Metabolites in serum of young mice given an olive oil vehicle (positive-mode LC-MS)

These are serum samples from young mice given olive oil as a vehicle, in a study linking gut bacteria, tryptophan metabolism and cognitive aging. Metabolites were extracted with aqueous methanol and profiled by untargeted reversed-phase LC-MS in positive ion mode, which suits amines, amino acids, acylcarnitines and choline-containing lipids.

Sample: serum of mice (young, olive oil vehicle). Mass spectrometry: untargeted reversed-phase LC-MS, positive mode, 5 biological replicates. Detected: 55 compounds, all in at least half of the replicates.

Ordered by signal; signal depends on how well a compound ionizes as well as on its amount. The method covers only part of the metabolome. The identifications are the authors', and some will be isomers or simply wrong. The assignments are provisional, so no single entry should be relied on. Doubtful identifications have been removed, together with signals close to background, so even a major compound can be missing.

Carnitine; Betaine; Isoleucine; Creatine; Tyrosine; Sphinganine; S1P; Proline; Pipecolic acid.
Uric acid; ADMA; PC 16:0_16:0; Arginine; Uridine; Lysine; Nicotinamide; CAR 10:0; Glutamic acid.
Kynurenine; Histidine; gamma-Glu-Ala; Threonine; CAR 2:0; CAR 8:0; Sphinganine 1-phosphate; SM 18:1;O2/16:0; 5'-Methylthioadenosine.
Urocanic acid; 4-Hydroxyproline; Dimethylglycine; Serotonin; CAR 3:0; Indolelactic acid; 5-Acetamidovaleric acid; Phenylalanine; Hercynine.
1-Methylnicotinamide; Leu-Pro; Ornithine; 2-Oxobutanoic acid; 1-Methylhistamine; Taurohyocholic acid; Riboflavin; Ureidopropionic acid; Kynurenic acid.
Leu-Ala; Indole-3-acetic acid; gamma-Glu-Glu; Taurocholic acid; Equol; Adenosine; 5-Hydroxytryptophan; Sebacic acid; Orotic acid.
N-Acetylneuraminic acid.

Carnitine and betaine lead the list, with amino acids and creatine close behind; several short- and medium-chain acylcarnitines are also detected at lower levels. Several tryptophan derivatives are detected, including kynurenine, kynurenic acid, serotonin, indolelactic acid and indole-3-acetic acid. Equol is made by gut bacteria from soy isoflavones in the diet.